# N-Acetylmethionine sulfoxide

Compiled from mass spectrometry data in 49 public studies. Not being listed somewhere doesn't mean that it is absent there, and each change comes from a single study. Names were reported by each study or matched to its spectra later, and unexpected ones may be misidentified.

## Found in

- blood serum (Homo sapiens)  5 studies
- blood serum (Mus musculus)  5 studies
- urine (Homo sapiens)  3 studies
- feces (Homo sapiens)  3 studies
- head (Drosophila melanogaster)  2 studies
- cecal contents (Mus musculus)  2 studies
- liver (Mus musculus)  2 studies
- quadriceps muscle (Mus musculus)  2 studies
- brain (Mus musculus)  2 studies
- leaf (Amaranthus caudatus)  1 study
- leaf (Amaranthus cruentus)  1 study
- leaf (Amaranthus hypochondriacus)  1 study
- whole body (Drosophila melanogaster)  1 study
- feces (Felis catus)  1 study
- HEK293 cells (Homo sapiens)  1 study
- colostrum (Homo sapiens)  1 study
- nasal lavage fluid (Homo sapiens)  1 study
- Ramos cells (Homo sapiens)  1 study
- B cells (Homo sapiens with Human gammaherpesvirus 4)  1 study
- PC-3M cells (Homo sapiens)  1 study
- skin (Homo sapiens)  1 study
- patient-derived xenograft tumor (Homo sapiens with Mus musculus)  1 study
- breast tumor (Homo sapiens)  1 study
- meconium (Homo sapiens)  1 study
- leukocytes (Homo sapiens)  1 study
- MCF-7 cells (Homo sapiens)  1 study
- MDA-MB-231 cells (Homo sapiens)  1 study
- glioblastoma xenograft (Homo sapiens with Mus musculus)  1 study
- pancreas (Homo sapiens)  1 study
- Panc 10.05 cells (Homo sapiens)  1 study
- seed (Medicago truncatula)  1 study
- MSIE cells (Mus musculus)  1 study
- gastrocnemius muscle (Mus musculus)  1 study
- lung (Mus musculus)  1 study
- blood plasma (Mus musculus)  1 study
- epididymal white adipose tissue (Mus musculus)  1 study
- skeletal muscle (Mus musculus)  1 study
- visceral white adipose tissue (Mus musculus)  1 study
- placenta (Mus musculus)  1 study
- fetal serum (Mus musculus)  1 study
- cerebral cortex (Mus musculus)  1 study
- embryonic fibroblasts (Mus musculus)  1 study
- striatum (Mus musculus)  1 study
- heart (Mus musculus)  1 study
- feces (Mus musculus)  1 study
- cecal content (Rattus norvegicus)  1 study
- blood serum (Rattus norvegicus)  1 study
- cultured cells (Saccharomyces cerevisiae)  1 study
- blood serum (Sus scrofa)  1 study
- heart (Sus scrofa)  1 study
- supragingival dental plaque (microbial community with Homo sapiens)  1 study

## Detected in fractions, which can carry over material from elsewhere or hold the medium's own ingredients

- cultured cells, culture medium (Enterococcus faecalis)  1 study
- cultured cells, culture medium (Morganella morganii)  1 study
- MSIE cells, culture medium (Mus musculus)  1 study
- cultured cells, culture medium (Proteus mirabilis)  1 study
- cultured cells, culture medium (Providencia stuartii)  1 study
- cultured cells, culture medium (Staphylococcus aureus)  1 study

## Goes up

- Pkm2 knockout (4-hydroxytamoxifen-induced Cre-ER) vs wild type — immortalized mouse embryonic fibroblasts (Pkm2 floxed, Cre-ER) — 2x (n=4)
- antibiotic treatment vs untreated — feces of female C57BL/6J mice — 2.1x (n=8)
- redeye mutant vs iso31 control — heads of mixed-sex adult Drosophila melanogaster on the iso31 background — 1.5x (n=5)
- cultivar Emerald Tassels vs Coral Fountain — leaves of 2-month-old greenhouse-grown Amaranthus caudatus plants — 3.5x (n=3)
- cultivar Hopi Red Dye vs Golden Giant — leaves of 2-month-old greenhouse-grown Amaranthus cruentus plants — 4.3x (n=3)
- KMT9α siRNA knockdown vs control siRNA (72 h) — human PC-3M prostate cancer cells — 3x (n=6)
- acute wound edge day 1 vs unwounded skin — skin biopsies from the lower leg of older human adults — 1.9x (n=13)
- acute wound edge day 7 vs unwounded skin — skin biopsies from the lower leg of older human adults — 2.6x (n=13)
- chronic venous ulcer edge vs unwounded skin — skin biopsies from the lower leg of older human adults — 4.8x (n=9)

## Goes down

- calorie restriction in two meals (fasted overnight) vs ad libitum feeding (not fasted) — blood serum of 87-week-old female C57BL/6J mice — 1.9x (n=8)
- high sugar diet (7 days) vs control diet, both refed with glucose — heads of adult male Drosophila melanogaster (w1118CS) — 1.8x (n=5)
- high sugar diet (7 days) vs control diet, both refed with glucose — bodies (thorax and abdomen) of adult male Drosophila melanogaster (w1118CS) — 1.9x (n=5)